# Palmitelaidic acid

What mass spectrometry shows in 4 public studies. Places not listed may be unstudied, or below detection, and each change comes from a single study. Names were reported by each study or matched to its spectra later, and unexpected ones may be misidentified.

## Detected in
- blood plasma (Homo sapiens)  1 study
- feces (Homo sapiens)  1 study
- feces (Mus musculus)  1 study
- cecal contents (Mus musculus)  1 study